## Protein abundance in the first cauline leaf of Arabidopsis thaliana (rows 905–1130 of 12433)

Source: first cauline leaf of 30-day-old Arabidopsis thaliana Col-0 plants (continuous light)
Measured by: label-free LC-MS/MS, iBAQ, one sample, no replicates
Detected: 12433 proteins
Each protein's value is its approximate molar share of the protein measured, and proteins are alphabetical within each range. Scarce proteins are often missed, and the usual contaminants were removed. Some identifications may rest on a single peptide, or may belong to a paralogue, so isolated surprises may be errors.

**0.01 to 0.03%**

| gene name | description |
| --- | --- |
| ACLA-3 | ATP-citrate synthase alpha chain protein 3 |
| ACO2 | 1-aminocyclopropane-1-carboxylate oxidase 2 |
| ACX4 | Acyl-coenzyme A oxidase 4, peroxisomal |
| ADF2 | Actin-depolymerizing factor 2 |
| ADK2 | Adenosine kinase 2 |
| AGAL3 | Alpha-galactosidase 3 |
| AHB2 | Anaerobic nitrite reductase AHB2 |
| AIM1 | Peroxisomal fatty acid beta-oxidation multifunctional protein AIM1 |
| AKR2B | Ankyrin repeat domain-containing protein 2B |
| ALDH12A1 | Delta-1-pyrroline-5-carboxylate dehydrogenase 12A1, mitochondrial |
| ALDH7B4 | Aldehyde dehydrogenase family 7 member B4 |
| AMI1 | Amidase 1 |
| AOC2 | Allene oxide cyclase 2, chloroplastic |
| AOC4 | Allene oxide cyclase 4, chloroplastic |
| APG | GDSL esterase/lipase APG |
| APM1 | Aminopeptidase M1 |
| APP1 | Aminopeptidase P1 |
| APXS | L-ascorbate peroxidase S, chloroplastic/mitochondrial |
| ASN2 | Asparagine synthetase [glutamine-hydrolyzing] 2 |
| At1g01080 | RNA-binding (RRM/RBD/RNP motifs) family protein |
| At1g01800 | NAD(P)-binding Rossmann-fold superfamily protein |
| At1g41830 | AT1G41830 protein |
| At1g42960 | Inner membrane localized protein |
| AT1G56050 |  |
| AT1G74910 |  |
| AT2G04039 |  |
| At2g05830 | Methylthioribose-1-phosphate isomerase |
| At2g17695 | UPF0548 protein At2g17695 |
| At2g21160 | Translocon-associated protein subunit alpha |
| At2g28790 | Pathogenesis-related thaumatin superfamily protein |
| At2g34810 | Berberine bridge enzyme-like 16 |
| At2g36580 | Pyruvate kinase |
| At2g43945 | Cysteine sulfinate desulfinase/cysteine desulfurase and related enzymes |
| At2g44640 | Expressed protein |
| At2g45990 | Ribosomal RNA small subunit methyltransferase G |
| AT3G07720 |  |
| At3g12800 | Peroxisomal 2,4-dienoyl-CoA reductase [(3E)-enoyl-CoA-producing] |
| At3g15260 | Probable protein phosphatase 2C 39 |
| AT3G23570 |  |
| AT3G59870 |  |
| At3g61870 | Plant/protein |
| At4g17470 | Alpha/beta-Hydrolases superfamily protein |
| At4g17830 | Acetylornithine deacetylase |
| At4g22690 | Putative cytochrome P450 protein |
| At4g27740 | Protein yippee-like At4g27740 |
| At4g28440 | Uncharacterized protein At4g28440 |
| At4g29120 | Probable 3-hydroxyisobutyrate dehydrogenase-like 1, mitochondrial |
| At4g29480 | (thale cress) hypothetical protein |
| At4g29670 | Thioredoxin-like 2-2, chloroplastic |
| At4g31480 | Coatomer subunit beta-1 |
| At4g36195 | Prolyl carboxypeptidase like protein |
| At5g01750 | Protein LURP-one-related 15 |
| At5g02940 | Putative ion channel POLLUX-like 1 |
| At5g05010 | Coatomer subunit delta |
| At5g10920 | Argininosuccinate lyase, chloroplastic |
| At5g11420 | BIIDXI-like protein At5g11420 |
| At5g12950 | Proline-tRNA ligase (DUF1680) |
| AT5G14030 |  |
| At5g14260 | Uncharacterized protein At5g14260 |
| At5g16400 | Thioredoxin F2, chloroplastic |
| AT5G16660 |  |
| At5g24165 | (thale cress) hypothetical protein |
| At5g24460 | Uncharacterized protein |
| At5g27470 | Serine--tRNA ligase, cytoplasmic |
| At5g35170 | Adenylate kinase 5, chloroplastic |
| At5g43830 | DUF3700 domain-containing protein |
| At5g48790 | LOW PSII ACCUMULATION protein (DUF1995) |
| AT5G60160 |  |
| At5g65840 | Thioredoxin superfamily protein |
| ATS1 | Glycerol-3-phosphate acyltransferase, chloroplastic |
| BAM2 | Beta-amylase 2, chloroplastic |
| BCAT3 | Branched-chain-amino-acid aminotransferase 3, chloroplastic |
| BCB | Blue copper protein |
| BFRUCT4 | Acid beta-fructofuranosidase 4, vacuolar |
| BGAL1 | Beta-galactosidase 1 |
| BOLA4 | Protein BOLA4, chloroplastic/mitochondrial |
| BXL1 | Beta-D-xylosidase 1 |
| CAC2 | Biotin carboxylase, chloroplastic |
| CAD7 | Cinnamyl alcohol dehydrogenase 7 |
| CAD9 | Probable cinnamyl alcohol dehydrogenase 9 |
| CARA | Carbamoyl phosphate synthase small chain, chloroplastic |
| CARB | Carbamoyl phosphate synthase arginine-specific large chain, chloroplastic |
| CBR1 | NADH--cytochrome b5 reductase 1 |
| CBSX2 | CBS domain-containing protein CBSX2, chloroplastic |
| CGR2 | Probable pectin methylesterase CGR2 |
| CHLD | Magnesium-chelatase subunit ChlD, chloroplastic |
| CLPB3 | Chaperone protein ClpB3, chloroplastic |
| CLPT1 | ATP-dependent Clp protease ATP-binding subunit CLPT1, chloroplastic |
| CLPT2 | ATP-dependent Clp protease ATP-binding subunit CLPT2, chloroplastic |
| CP12-2 | Calvin cycle protein CP12-2, chloroplastic |
| CPK3 | Calcium-dependent protein kinase 3 |
| CRD1 | Magnesium-protoporphyrin IX monomethyl ester [oxidative] cyclase, chloroplastic |
| CYC1-1 | Cytochrome c1 1, heme protein, mitochondrial |
| CYCLASE1 | Cyclase-like protein 1 |
| CYOP | Probable cytosolic oligopeptidase A |
| DIM | Delta(24)-sterol reductase |
| DIT1 | Dicarboxylate transporter 1, chloroplastic |
| DIT2-1 | Dicarboxylate transporter 2.1, chloroplastic |
| DJ1D | Protein DJ-1 homolog D |
| EMB3003 | Dihydrolipoyllysine-residue acetyltransferase component 5 of pyruvate dehydrogenase complex, chloroplastic |
| ENODL19 | Early nodulin-like protein 19 |
| EXLB1 | Expansin-like B1 |
| FAP1 | Fatty-acid-binding protein 1 |
| FLR1 | Leucine-rich repeat protein FLOR 1 |
| FRO1 | NADH dehydrogenase [ubiquinone] iron-sulfur protein 4, mitochondrial |
| FTRA2 | Ferredoxin-thioredoxin reductase subunit A2, chloroplastic |
| FTSH8 | ATP-dependent zinc metalloprotease FTSH 8, chloroplastic |
| FTSZ2-2 | Cell division protein FtsZ homolog 2-2, chloroplastic |
| FUM1 | Fumarate hydratase 1, mitochondrial |
| GAL1 | Galactokinase |
| GC1 | Epimerase family protein SDR39U1 homolog, chloroplastic |
| GDI2 | Guanosine nucleotide diphosphate dissociation inhibitor 2 |
| GGT1 | Glutathione hydrolase 1 |
| GLB1 | Nitrogen regulatory protein P-II homolog |
| GLT1 | Glutamate synthase 1 [NADH], chloroplastic |
| GPX2 | Probable glutathione peroxidase 2 |
| GPX6 | Probable phospholipid hydroperoxide glutathione peroxidase 6, mitochondrial |
| GRF1 | 14-3-3-like protein GF14 chi |
| GRF6 | 14-3-3-like protein G-BOX factor 14 lambda |
| GSH2 | Glutathione synthetase, chloroplastic |
| GSL-OH | Probable 2-oxoacid dependent dioxygenase |
| GSTL2 | Glutathione S-transferase L2, chloroplastic |
| GSTU27 | Glutathione S-transferase U27 |
| GWD3 | Phosphoglucan, water dikinase, chloroplastic |
| HACL | 2-hydroxyacyl-CoA lyase |
| HCF164 | Thioredoxin-like protein HCF164, chloroplastic |
| HEMB1 | Delta-aminolevulinic acid dehydratase 1, chloroplastic |
| HHL1 | Protein HHL1, chloroplastic |
| HISN1B | ATP phosphoribosyltransferase 2, chloroplastic |
| HISN4 | Imidazole glycerol phosphate synthase hisHF, chloroplastic |
| HP30-2 | Chloroplastic import inner membrane translocase subunit HP30-2 |
| HSP70-10 | Heat shock 70 kDa protein 10, mitochondrial |
| IAR4 | Pyruvate dehydrogenase E1 component subunit alpha-2, mitochondrial |
| IMPL1 | Phosphatase IMPL1, chloroplastic |
| IPS1 | Inositol-3-phosphate synthase isozyme 1 |
| ISPE | 4-diphosphocytidyl-2-C-methyl-D-erythritol kinase, chloroplastic |
| JAL35 | Jacalin-related lectin 35 |
| LPA3 | Protein LPA3 |
| LTPG6 | Non-specific lipid transfer protein GPI-anchored 6 |
| MDAR2 | Monodehydroascorbate reductase 2 |
| MPC4 | Mitochondrial pyruvate carrier 4 |
| MRSA2 | Peptide methionine sulfoxide reductase A2 |
| MS2 | 5-methyltetrahydropteroyltriglutamate--homocysteine methyltransferase 2 |
| MTHFR2 | Methylenetetrahydrofolate reductase (NADH) 2 |
| NAD7 | NADH dehydrogenase [ubiquinone] iron-sulfur protein 2 |
| NAD9 | NADH dehydrogenase [ubiquinone] iron-sulfur protein 3 |
| NAP1;2 | Nucleosome assembly protein 1;2 |
| ndhM | NAD(P)H-quinone oxidoreductase subunit M, chloroplastic |
| ndhS | NAD(P)H-quinone oxidoreductase subunit S, chloroplastic |
| NIA2 | Nitrate reductase [NADH] 2 |
| NLP3 | Omega-amidase, chloroplastic |
| NRS/ER | Bifunctional dTDP-4-dehydrorhamnose 3,5-epimerase/dTDP-4-dehydrorhamnose reductase |
| OEP163 | Outer envelope pore protein 16-3, chloroplastic/mitochondrial |
| OMT1 | Flavone 3'-O-methyltransferase 1 |
| OOP | Organellar oligopeptidase A, chloroplastic/mitochondrial |
| OVA6 | Proline--tRNA ligase, chloroplastic/mitochondrial |
| PAA2 | Proteasome subunit alpha type-6-B |
| PAP1 | Probable plastid-lipid-associated protein 1, chloroplastic |
| PAP8 | Probable plastid-lipid-associated protein 8, chloroplastic |
| PAP9 | Probable plastid-lipid-associated protein 9, chloroplastic |
| PAT1 | Anthranilate phosphoribosyltransferase, chloroplastic |
| PATL3 | Patellin-3 |
| PATL4 | Patellin-4 |
| PBE1 | Proteasome subunit beta type-5-A |
| PBG1 | Proteasome subunit beta type-4 |
| PCS1 | Glutathione gamma-glutamylcysteinyltransferase 1 |
| PDIL1-2 | Protein disulfide isomerase-like 1-2 |
| PDS | 15-cis-phytoene desaturase, chloroplastic/chromoplastic |
| PDX11 | Pyridoxal 5'-phosphate synthase subunit PDX1.1 |
| PGIC | Glucose-6-phosphate isomerase, cytosolic |
| PIP1.4 | Probable aquaporin PIP1-4 |
| PLGG1 | Plastidal glycolate/glycerate translocator 1, chloroplastic |
| PPC1 | Phosphoenolpyruvate carboxylase 1 |
| PPC3-1.2 | Probable protein phosphatase 2C 20 |
| PPD4 | PsbP domain-containing protein 4, chloroplastic |
| PPDK | Pyruvate, phosphate dikinase 1, chloroplastic |
| PPOX1 | Protoporphyrinogen oxidase 1, chloroplastic |
| PURA1 | Transcription factor Pur-alpha 1 |
| PYR4 | Dihydroorotase, mitochondrial |
| RABE1C | Ras-related protein RABE1c |
| RAD52-2 | DNA repair RAD52-like protein 2, chloroplastic |
| RANBP1A | Ran-binding protein 1 homolog a |
| RPL10AA | Large ribosomal subunit protein uL1z |
| rpl22 | Large ribosomal subunit protein uL22c |
| RPL34B | Large ribosomal subunit protein eL34y |
| RPL35A | Large ribosomal subunit protein uL29z |
| RPL36C | Large ribosomal subunit protein eL36x |
| RPN1A | 26S proteasome non-ATPase regulatory subunit 2 homolog A |
| RPN2 | Dolichyl-diphosphooligosaccharide--protein glycosyltransferase subunit 2 |
| RPN6 | 26S proteasome non-ATPase regulatory subunit 11 homolog |
| RPS12C | Small ribosomal subunit protein eS12y |
| RPS16C | Small ribosomal subunit protein uS9x |
| RPS19A | Small ribosomal subunit protein eS19z |
| rps2 | Small ribosomal subunit protein uS2c |
| RPS3AA | Small ribosomal subunit protein eS1z |
| RPS9 | Small ribosomal subunit protein uS9c |
| RPT3 | 26S proteasome regulatory subunit 6B homolog |
| RRF | Ribosome-recycling factor, chloroplastic |
| SAHH2 | Adenosylhomocysteinase 2 |
| SAL1 | 3'(2'),5'-bisphosphate nucleotidase 1 |
| SAM1 | S-adenosylmethionine synthase 1 |
| SARD4 | Protein SAR DEFICIENT 4 |
| SBT1.8 | Subtilisin-like protease SBT1.8 |
| SDH1-1 | Succinate dehydrogenase [ubiquinone] flavoprotein subunit 1, mitochondrial |
| SDH2-1 | Succinate dehydrogenase [ubiquinone] iron-sulfur subunit 1, mitochondrial |
| SECA1 | Protein translocase subunit SECA1, chloroplastic |
| sks4 |  |
| SQD1 | UDP-sulfoquinovose synthase, chloroplastic |
| TIC40 | Protein TIC 40, chloroplastic |
| TL20.3 | Thylakoid lumenal protein TL20.3, chloroplastic |
| TOC75-3 | Protein TOC75-3, chloroplastic |
| TRX5 | Thioredoxin H5 |
| TSA1 | Tryptophan synthase alpha chain, chloroplastic |
| UBC2 | Ubiquitin-conjugating enzyme E2 2 |
| UCRQ-2 | Cytochrome b-c1 complex subunit 8-2, mitochondrial |
| UGD2 | UDP-glucose 6-dehydrogenase 2 |
| UGE1 | Bifunctional UDP-glucose 4-epimerase and UDP-xylose 4-epimerase 1 |
| UGP2 | UTP--glucose-1-phosphate uridylyltransferase 2 |
| UGT87A1 | UDP-glycosyltransferase 87A1 |
| UPP | Uracil phosphoribosyltransferase, chloroplastic |
| UXS3 | UDP-glucuronic acid decarboxylase 3 |
| VEP1 | 3-oxo-Delta(4,5)-steroid 5-beta-reductase |
| VPS29 | Vacuolar protein sorting-associated protein 29 |
| XYLA | Xylose isomerase |
| ZDS1 | Zeta-carotene desaturase, chloroplastic/chromoplastic |
| ZEP | Zeaxanthin epoxidase, chloroplastic |